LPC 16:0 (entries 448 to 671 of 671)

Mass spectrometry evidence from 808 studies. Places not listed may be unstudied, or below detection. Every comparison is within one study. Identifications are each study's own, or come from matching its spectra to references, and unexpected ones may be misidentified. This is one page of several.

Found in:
  leaf (Prunella vulgaris) [1 study]
  fine root (Prunella vulgaris) [1 study]
  leaf (Ranunculus acris) [1 study]
  fine root (Ranunculus acris) [1 study]
  colon (Rattus norvegicus) [1 study]
  kidney (Rattus norvegicus) [1 study]
  myocardium (Rattus norvegicus) [1 study]
  intestinal contents (Rattus norvegicus) [1 study]
  urine (Rattus norvegicus) [1 study]
  INS-1 cells (Rattus norvegicus) [1 study]
  hippocampus (Rattus norvegicus) [1 study]
  CTX TNA2 cells (Rattus norvegicus) [1 study]
  feces (Rhinolophus ferrumequinum) [1 study]
  callus (Rhododendron bailiense) [1 study]
  bark (Salix integra) [1 study]
  bark (Salix miyabeana) [1 study]
  flower (Salix songarica) [1 study]
  leaf (Salix songarica) [1 study]
  bark (Salix × jiangsuensis) [1 study]
  intestinal contents (Salmo salar) [1 study]
  cultured cells (Schizosaccharomyces pombe) [1 study]
  intestine (Seriola dumerili) [1 study]
  midgut (Sesamia inferens) [1 study]
  liver (Silurus meridionalis) [1 study]
  intestinal contents (Siniperca chuatsi) [1 study]
  fruit (Solanum lycopersicum) [1 study]
  leaf (Solanum lycopersicum) [1 study]
  root tip (Solanum lycopersicum) [1 study]
  shoot (Solanum tuberosum) [1 study]
  leaf (Solanum tuberosum with Phytophthora infestans) [1 study]
  seed (Sorghum bicolor) [1 study]
  root (Sorghum bicolor) [1 study]
  immature Sertoli cells (Sus scrofa) [1 study]
  oocytes (Sus scrofa) [1 study]
  cecal content (Sus scrofa) [1 study]
  cervix (Sus scrofa) [1 study]
  endometrium (Sus scrofa) [1 study]
  backfat (Sus scrofa) [1 study]
  jejunum (Sus scrofa) [1 study]
  abdominal subcutaneous adipose tissue (Sus scrofa) [1 study]
  perivascular adipose tissue (Sus scrofa) [1 study]
  bone marrow adipose tissue (Sus scrofa) [1 study]
  mesenteric adipose tissue (Sus scrofa) [1 study]
  epicardial adipose tissue (Sus scrofa) [1 study]
  omental adipose tissue (Sus scrofa) [1 study]
  subcutaneous adipose tissue (Sus scrofa) [1 study]
  intermuscular adipose tissue (Sus scrofa) [1 study]
  mammary adipose tissue (Sus scrofa) [1 study]
  pericardial adipose tissue (Sus scrofa) [1 study]
  perirenal adipose tissue (Sus scrofa) [1 study]
  placenta (Sus scrofa) [1 study]
  longissimus dorsi muscle (Sus scrofa) [1 study]
  heart (Sus scrofa) [1 study]
  milk (Sus scrofa) [1 study]
  liver (Sus scrofa) [1 study]
  ileum (Sus scrofa) [1 study]
  jejunal contents (Sus scrofa) [1 study]
  leaf (Taraxacum officinale) [1 study]
  fine root (Taraxacum officinale) [1 study]
  pupa (Telenomus remus) [1 study]
  larva (Tenebrio molitor) [1 study]
  larva (Thitarodes xiaojinensis) [1 study]
  feces (Trachemys scripta elegans) [1 study]
  fruiting body (Tremella fuciformis) [1 study]
  leaf (Trisetum flavescens) [1 study]
  fine root (Trisetum flavescens) [1 study]
  anther (Triticum aestivum) [1 study]
  anther (Triticum aestivum with Fusarium graminearum) [1 study]
  blubber (Tursiops truncatus) [1 study]
  leaf (Vicia cracca) [1 study]
  fine root (Vicia cracca) [1 study]
  flower (Vitex negundo) [1 study]
  stem (Vitex negundo) [1 study]
  leaf (Vitex negundo) [1 study]
  cane (Vitis vinifera) [1 study]
  leaf (Vitis vinifera) [1 study]
  berry (Vitis vinifera) [1 study]
  soil (microbial community) [1 study]
  fermented mung bean sour liquid (microbial community with Vigna radiata) [1 study]
  pasture forage (microbial community) [1 study]
  facial skin (microbial community with Mus musculus) [1 study]
  rhizosphere soil (microbial community with Zea mays) [1 study]
  compost (microbial community with Agaricus bisporus) [1 study]
  fermented vegetable (microbial community with Brassica napus with Allium chrysanthum) [1 study]
  supragingival dental plaque (microbial community with Homo sapiens) [1 study]
  stinky tofu brine (microbial community with Glycine max) [1 study]
  hindgut (microbial community with Bombus terrestris) [1 study]

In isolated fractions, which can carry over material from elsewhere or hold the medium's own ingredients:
  cultured cells, culture medium (Acinetobacter lwoffii) [1 study]
  flower, culture medium (Dendrobium officinale) [1 study]
  flight muscle, mitochondria (Drosophila melanogaster) [1 study]
  culture medium (Enterobacter ludwigii) [1 study]
  fruit, extracellular vesicles (Hippophae rhamnoides) [1 study]
  Huh7 cells, Golgi apparatus (Homo sapiens) [1 study]
  PANC-1 cells, culture medium (Homo sapiens) [1 study]
  Ect1/E6E7 cells, culture medium (Homo sapiens) [1 study]
  Ect1/E6E7 cells, culture medium (Homo sapiens with Acinetobacter lwoffii) [1 study]
  Ect1/E6E7 cells, culture medium (Homo sapiens with Gardnerella vaginalis) [1 study]
  glioblastoma stem cells, culture medium (Homo sapiens) [1 study]
  glioblastoma stem cells, culture medium (Homo sapiens with Rattus norvegicus) [1 study]
  adipocytes, culture medium (Homo sapiens) [1 study]
  U251 cells, Golgi apparatus (Homo sapiens) [1 study]
  U251 cells, endoplasmic reticulum (Homo sapiens) [1 study]
  brain, Golgi apparatus (Homo sapiens) [1 study]
  cultured cells, culture medium (Lacticaseibacillus rhamnosus) [1 study]
  bone marrow, blood plasma (Macaca mulatta with Plasmodium knowlesi) [1 study]
  BV-2 cells, culture medium (Mus musculus) [1 study]
  bone marrow-derived macrophages, culture medium (Mus musculus) [1 study]
  brain, synaptic junctions (Mus musculus) [1 study]
  hepatocytes, lipid droplets (Mus musculus) [1 study]
  root, root exudates (Musa acuminata) [1 study]
  brain organoids, culture medium (Rattus norvegicus) [1 study]
  brain, crude synaptosomal fraction (Rattus norvegicus) [1 study]
  brain, synaptosomes (Rattus norvegicus) [1 study]
  brain, synaptic junctions (Rattus norvegicus) [1 study]
  cultured cells, culture medium (Trypanosoma congolense) [1 study]
  culture medium (Trypanosoma congolense) [1 study]
  root exudates (Zostera marina) [1 study]
  in vitro gut fermenter, ascending colon compartment, culture medium (microbial community) [1 study]
  in vitro gut fermenter, transverse colon compartment, culture medium (microbial community) [1 study]
  in vitro gut fermenter, descending colon compartment, culture medium (microbial community) [1 study]

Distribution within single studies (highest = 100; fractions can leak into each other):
  Capsicum annuum: seed 100, placenta 12, fruit stalk 9, pericarp 8, down to calyx 6
  Rattus norvegicus: fractions of brain: synaptic junctions 100, synaptosomes 62, crude synaptosomal fraction 46
  Homo sapiens: in vitro gut fermenter, ascending colon compartment culture medium 100, in vitro gut fermenter, transverse colon compartment culture medium 51, in vitro gut fermenter, descending colon compartment culture medium 51, feces 21
  Camellia lanceoleosa: seed kernel 100, root 43, stem 35, seed coat 31, down to leaf 19

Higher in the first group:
  human T cells expanded in culture from peripheral blood mononuclear cells after anti-CD3/CD28 activation | 10 mM lactic acid vs control medium (12 days) | 1.5x (n=4)
  EDTA blood plasma of adults | transplant recipients at acute GvHD onset vs healthy sibling donors | 1.9x (n=12)
  cultured bloodstream-form Trypanosoma brucei Lister 427 cells | acoziborole-resistant vs wild type, both with acoziborole | 1.9x (n=4)
  splenic CD8+ T cells from 8-week-old C57BL/6J mice, cultured in vitro | 48 h activation vs naive (0 h) | 2.2x (n=3)
  embryos of developing Juglans mandshurica fruit | 50 vs 30 days after pollination | 6.6x (n=3)
  SV40 large T-immortalized mouse embryonic fibroblasts | TOFA (8 h) vs DMSO | 2.9x (n=3)
  SV40 large T-immortalized mouse embryonic fibroblasts | TOFA plus erastin vs erastin alone (8 h) | 2.2x (n=3)
  feces of C57BL/6J mice | DSS-induced colitis vs control | 3.5x (n=5)
  feces of female C57BL/6J mice | antibiotic treatment vs untreated | 4.8x (n=8)
  groats of field-grown oat (Avena sativa) cultivars Balado, Gerald, Mascani and Tardis | 250 vs 0 kg N/ha applied nitrogen, ADAS Rosemaund 2014 | 2.7x (n=8)
  groats of field-grown oat (Avena sativa) cultivars Balado, Gerald, Mascani and Tardis | 280 vs 0 kg N/ha applied nitrogen, ADAS Rosemaund 2015 | 2.7x (n=11)
  groats of field-grown oat (Avena sativa) cultivars Balado, Gerald, Mascani and Tardis | 200 vs 0 kg N/ha applied nitrogen, Lydbury North 2014 | 2.7x (n=12)
  haemolymph of adult Bombus terrestris worker bees | Lactobacillus apis supplementation (9 days) vs unsupplemented | 2.2x (n=6)
  mature loquat (Eriobotrya japonica) honey made by honey bees vs floral nectar of loquat (Eriobotrya japonica) | loquat honey vs loquat nectar | 6.3x (n=3)
  human Huh7 hepatoma cells | SGMS1 knockout vs wild type | 1.5x (n=6)
  jejunal contents of 21-day-old Bamei suckling piglets | early supplementary milk replacer vs sow's milk only | 1.5x (n=17)
  leaves of 5-6-week-old Arabidopsis thaliana plants | ino80 mutant vs wild type, 12 h after Botrytis cinerea inoculation | 2.2x (n=6)
  leaves of Zea mays B73 seedlings | PEG-6000 osmotic stress (48 h) vs before treatment | 1.5x (n=3)
  infiltrated local rosette leaves of 4-5-week-old Arabidopsis thaliana Col-0 plants | avirulent Psm avrRpm1 vs mock infiltration (48 h), local leaves | 2.5x (n=6)
  infiltrated local rosette leaves of 4-5-week-old Arabidopsis thaliana Col-0 plants | virulent Psm ES4326 vs mock infiltration (48 h), local leaves | 2.4x (n=6)
  leaves of field-grown Vitis vinifera 'Malvasia Fina' vines | esca scorched leaves vs healthy vines | 6.3x (n=6)
  leaves of field-grown Vitis vinifera 'Malvasia Fina' vines | esca scorched vs chlorotic leaves | 5.8x (n=6)
  leaves of potato (Solanum tuberosum) plantlets | P. infestans 96 hpi vs before inoculation, susceptible cultivar Favorita | 1.7x (n=6)
  leaves of 5-week-old Arabidopsis thaliana plants (Col-0 background) | P. syringae DC3000 vs mock (72 h), wild type Col-0 | 4x (n=4)
  leaves of 5-week-old Arabidopsis thaliana plants (Col-0 background) | P. syringae DC3000 vs mock (24 h), med16 mutant | 2.9x (n=4)
  leaves of 5-week-old Arabidopsis thaliana plants (Col-0 background) | P. syringae DC3000 vs mock (72 h), med16 mutant | 13x (n=4)
  leaves of 5-week-old Arabidopsis thaliana plants (Col-0 background) | P. syringae DC3000 vs mock (24 h), med18 mutant | 1.8x (n=4); this study has 9 more such comparisons
  megakaryocytes from bone marrow of C57BL/6J mice | FSG67 vs DMSO vehicle, both 7 days with thrombopoietin | 1.7x (n=3)
  megakaryocytes from bone marrow of C57BL/6J mice | day 7 thrombopoietin culture vs freshly isolated day 0 | 1.7x (n=3)
  dorsolateral prostate lobes of 24-week-old FVB mice | Hi-MYC vs wild type, both on control diet | 4x (n=6)
  dorsolateral prostate lobes of 24-week-old FVB mice | Hi-MYC vs wild type, both on high-fat diet | 5.7x (n=6)
  whole bodies of the parasitoid wasp Lysiphlebia japonica dissected from cotton-melon aphids | pupae vs 3-day-old larvae | 5.9x (n=6)
  mouse RAW 264.7 macrophage cells | DMXAA (16 h) vs unstimulated | 1.8x (n=3)
  roots of 14-day-old Arabidopsis thaliana seedlings grown in vitro | tunicamycin (100 ng/ml) vs DMSO, ire1a ire1b double mutant | 1.5x (n=6)
  roots of 14-day-old Arabidopsis thaliana seedlings grown in vitro | ire1a ire1b double mutant vs wild type, both on tunicamycin | 1.7x (n=6)
  roots of Nicotiana tabacum plants grown in rhizoboxes | chemical plus bio-organic fertilizer vs chemical fertilizer alone | 1.7x (n=3)
  leaf rosettes of soil-grown Arabidopsis thaliana Columbia plants | high light vs control light, 24 h | 2.4x (n=3)
  leaf rosettes of soil-grown Arabidopsis thaliana Columbia plants | high light vs control light, 48 h | 3.6x (n=3)
  whole 11-day-old Arabidopsis thaliana seedlings grown on agar plates | ahp2,3,5 triple mutant vs wild type, both 200 mM NaCl for 24 h | 2.1x (n=5)
  whole 11-day-old Arabidopsis thaliana seedlings grown on agar plates | arr1,10,12 triple mutant vs wild type, both 200 mM NaCl for 24 h | 3.1x (n=5)
  cultured skeletal muscle satellite cells isolated from longissimus dorsi of 1-day-old Hu sheep | insulin adipogenic induction vs uninduced | 1.6x (n=6)
  subcutaneous adipose tissue of 4-year-old grazing yaks | female vs male | 3.4x (n=10)
  human SU-DHL-6 diffuse large B cell lymphoma cells | beta-mercaptoethanol plus IKE vs IKE alone (24 h) | 1.6x (n=3)
  human SU-DHL-6 diffuse large B cell lymphoma cells | ferrostatin-1 plus IKE vs IKE alone (24 h) | 1.9x (n=3)
  tubers of 'Tiegun' yam (Dioscorea polystachya) | 120 vs 90 days after planting | 3.7x (n=6)
  tubers of 'Tiegun' yam (Dioscorea polystachya) | 150 vs 90 days after planting | 2.6x (n=6)
  tubers of 'Tiegun' yam (Dioscorea polystachya) | 180 vs 90 days after planting | 4.4x (n=6)

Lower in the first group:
  cisplatin-resistant human A2780/DDP ovarian cancer cells | cisplatin (10 µM, 24 h) vs control | 2.7x (n=3)
  human A549 lung adenocarcinoma cells | influenza A H1N1 (WSN) infection vs mock | 2x (n=6)
  anthers of Triticum aestivum plants at flowering | Fusarium graminearum co-culture 24 h vs 0 h | 1.7x (n=3)
  blood plasma of 40-week-old rats | spontaneously hypertensive rats vs Wistar-Kyoto rats | 1.6x (n=6)
  human blood plasma | FH-deficient RCC vs no-tumor controls | 2.5x (n=10)
  human blood plasma | FH-deficient RCC vs FH-wildtype RCC | 2.4x (n=10)
  blood plasma of multiparous Holstein dairy cows | day of calving vs 21 days prepartum | 1.6x (n=22)
  blood plasma of rhesus macaques (Macaca mulatta) infected with Plasmodium knowlesi sporozoites | necropsy vs time point 1 of Plasmodium knowlesi infection | 5x (n=4)
  serum of adult sepsis patients | carbapenem-susceptible K. pneumoniae sepsis vs culture-negative sepsis | 1.9x (n=15)
  serum of adult sepsis patients | carbapenem-resistant K. pneumoniae sepsis vs culture-negative sepsis | 1.7x (n=15)
  human blood serum | stage II clear cell RCC vs healthy controls | 1.6x (n=14)
  human blood serum | stage III clear cell RCC vs healthy controls | 1.7x (n=18)
  human blood serum | stage IV clear cell RCC vs healthy controls | 1.9x (n=24)
  cecal contents of C57 mice | DSS-induced colitis vs healthy control | 4.7x (n=8)
  cecal content of 7-week-old female C57BL/6 mice | Charles River (hyperparasitemia-susceptible) vs Jackson (resistant) vendor mice | 1.6x (n=6)
  brain heart infusion broth culture medium of Fusobacterium mortiferum ATCC 25557 | broth after Fusobacterium mortiferum growth vs uninoculated broth | 6.4x (n=4)
  Candida glabrata cells incubated in DMEM | ACAA1 deletion vs wild type, both 3 h in DMEM | 1.6x (n=6)
  feces of male C57BL/6N mice | 1% mucin in drinking water (1 month) vs normal water | 1.6x (n=5)
  feces of male C57BL/6 mice | doxorubicin (5 mg/kg weekly, 5 weeks) vs saline | 1.8x (n=8)
  Huang Suan fermented vegetable made from young rapeseed pods and Allium chrysanthum | fermentation day 5 vs day 0 | 1.6x (n=3)
  Huang Suan fermented vegetable made from young rapeseed pods and Allium chrysanthum | fermentation day 20 vs day 0 | 1.6x (n=3)
  fruit of cultivated strawberry (Fragaria x ananassa 'Benihoppe') | white vs full red stage, FaCMT3 mutant fruit | 2x (n=6)
  hemolymph plasma of Pacific white shrimp (Litopenaeus vannamei) | Vibrio parahaemolyticus challenge vs saline, both with control dsRNA | 1.8x (n=6)
  human Hep-G2 hepatoblastoma cells | simvastatin (2 h) vs DMSO vehicle | 2.1x (n=4)
  intestinal contents of male Sprague-Dawley rats | flunarizine hydrochloride vs untreated, both with nitroglycerin-induced migraine | 2.7x (n=6)
  surgically resected human kidney tissue from clear cell renal cell carcinoma patients | ccRCC tumour vs adjacent normal kidney | 13x (n=11)
  rosette leaves of four-week-old Arabidopsis thaliana plants | P. syringae infection 12 h vs 0 h, Col-0 | 1.6x (n=6)
  megakaryocytes from bone marrow of C57BL/6J mice | Triacsin C vs DMSO vehicle, both 7 days with thrombopoietin | 1.6x (n=3)
  pancreatic tissue from patients with pancreatic ductal adenocarcinoma | PDAC tumor vs non-tumor pancreatic tissue | 2.8x (n=33)
  natural mixed forage grasses from Qinghai alpine pasture | saline-alkali pasture vs non-saline pasture | 3.5x (n=6)
  human Ramos Burkitt lymphoma cells | oligomycin (1 µM overnight) vs untreated, wild type | 1.6x (n=4)
  developing grains of Sorghum bicolor 32 days after flowering | glutinous cultivar GJH1 vs non-glutinous cultivar BTx623 | 3.5x (n=3)
  surface soil (0-10 cm) from a karst area in southern China | brushwood vs grassland soil | 1.5x (n=9)
  Changsha stinky tofu fermentation brine | 15 days vs 0 days of fermentation | 7.4x (n=6)
  Changsha stinky tofu fermentation brine | 30 days vs 0 days of fermentation | 14x (n=6)
  Changsha stinky tofu fermentation brine | 45 days vs 0 days of fermentation | 13x (n=6)
  Changsha stinky tofu fermentation brine | 60 days vs 0 days of fermentation | 5.9x (n=6)
  human SU-DHL-6 diffuse large B cell lymphoma cells | 500 nM IKE vs DMSO (24 h) | 1.7x (n=3)
  human SU-DHL-6 diffuse large B cell lymphoma cells | 1 µM IKE vs DMSO (24 h) | 1.9x (n=3)
  human SW1990 pancreatic cancer cells | JTC801 (3.5 µM, 12 h) vs untreated | 2.8x (n=6)

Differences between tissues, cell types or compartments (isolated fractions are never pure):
  Homo sapiens colon | right-sided vs left-sided tubular adenocarcinoma | 2.2x lower (n=10)
  culture supernatant from the descending colon compartment of a SHIME in vitro gut fermenter inoculated with human feces vs culture supernatant from the ascending colon compartment of a SHIME in vitro gut fermenter inoculated with human feces | descending colon vs ascending colon compartment | 1.9x lower (n=26)
  culture supernatant from the transverse colon compartment of a SHIME in vitro gut fermenter inoculated with human feces vs culture supernatant from the ascending colon compartment of a SHIME in vitro gut fermenter inoculated with human feces | transverse colon vs ascending colon compartment | 1.8x lower (n=26)
  Arrhenatherum elatius | leaf vs fine root | 1.8x higher (n=24)
  Galium mollugo | leaf vs fine root | 1.7x higher (n=17)
  Geranium pratense | leaf vs fine root | 2.5x higher (n=19)
  Knautia arvensis | leaf vs fine root | 2.3x higher (n=24); this study has 2 more such comparisons
  Camellia lanceoleosa | root vs leaf | 2.3x higher (n=3)
  Capsicum annuum | seed vs pericarp | 14x higher (n=3)
  Camellia lanceoleosa | seed kernel vs seed coat | 2.4x higher (n=3)
  Vitex negundo | stem vs leaf | 2.2x higher (n=3)
  Camellia lanceoleosa | stem vs leaf | 1.8x higher (n=3)
  Homo sapiens U251 cells | endoplasmic reticulum vs Golgi apparatus, IDH1 wild-type cells | 3.5x higher (n=3)